## SM 18:1;O2/15:0

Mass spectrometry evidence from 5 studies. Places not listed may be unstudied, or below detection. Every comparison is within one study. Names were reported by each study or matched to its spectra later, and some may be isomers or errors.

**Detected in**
blood plasma (Homo sapiens)  2 studies
blood (Homo sapiens)  1 study
blood serum (Homo sapiens)  1 study
skin wound (Mus musculus)  1 study
blood plasma (Mus musculus)  1 study